Rat serum metabolites across normal chow, high-fat diet and high-fat diet with oxymatrine (positive ion mode)

Rats were fed standard chow or a high-fat diet that induces fatty liver disease. A third high-fat group received the Sophora alkaloid oxymatrine at 160 mg/kg for 8 weeks. Serum was profiled by untargeted LC-MS in positive mode.

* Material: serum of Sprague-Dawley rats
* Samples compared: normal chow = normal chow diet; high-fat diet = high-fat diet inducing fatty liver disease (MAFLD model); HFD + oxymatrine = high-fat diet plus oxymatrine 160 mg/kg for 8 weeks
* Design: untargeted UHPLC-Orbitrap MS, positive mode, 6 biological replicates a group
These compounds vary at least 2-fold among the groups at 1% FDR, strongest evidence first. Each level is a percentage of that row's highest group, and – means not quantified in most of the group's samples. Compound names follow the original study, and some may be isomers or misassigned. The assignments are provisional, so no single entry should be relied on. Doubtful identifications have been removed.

* Oxymatrine [normal chow = 5, high-fat diet = 5, HFD + oxymatrine = 100]
* Ergothioneine [normal chow = 100, high-fat diet = 22, HFD + oxymatrine = 13]
* Ophthalmic acid [normal chow = 17, high-fat diet = 35, HFD + oxymatrine = 100]
* CAR 4:0;OH [normal chow = 90, high-fat diet = 100, HFD + oxymatrine = 26]
* SM 18:1;O2/18:1 [normal chow = 33, high-fat diet = 51, HFD + oxymatrine = 100]
* PC 16:0_18:1 [normal chow = 26, high-fat diet = 40, HFD + oxymatrine = 100]
* CAR 10:1 [normal chow = 100, high-fat diet = 46, HFD + oxymatrine = 27]
* CAR 5:0 [normal chow = 100, high-fat diet = 83, HFD + oxymatrine = 32]
* Pro-Gln [normal chow = 27, high-fat diet = 54, HFD + oxymatrine = 100]
* PC 18:1_18:1 [normal chow = 30, high-fat diet = 30, HFD + oxymatrine = 100]
* LPC 17:0 [normal chow = 100, high-fat diet = 39, HFD + oxymatrine = 48]
* CAR 6:0 [normal chow = 100, high-fat diet = 63, HFD + oxymatrine = 38]
* CAR 4:0 [normal chow = 88, high-fat diet = 100, HFD + oxymatrine = 35]
* CAR 18:2 [normal chow = 100, high-fat diet = 37, HFD + oxymatrine = 43]
* CAR 3:0 [normal chow = 92, high-fat diet = 100, HFD + oxymatrine = 37]
* Hyocholic acid [normal chow = 39, high-fat diet = 20, HFD + oxymatrine = 100]
* CAR 8:0 [normal chow = 100, high-fat diet = 75, HFD + oxymatrine = 42]
* Taurochenodeoxycholic acid [normal chow = 100, high-fat diet = 42, HFD + oxymatrine = 24]
* 1-Methylnicotinamide [normal chow = 32, high-fat diet = 52, HFD + oxymatrine = 100]
* CAR 10:0 [normal chow = 100, high-fat diet = 79, HFD + oxymatrine = 50]

Oxymatrine is found mainly in the treated group, which confirms exposure. Short- and medium-chain acylcarnitines (C3 to C10) are lowest in the treated group. Ergothioneine, which comes from the diet, is highest in chow-fed rats.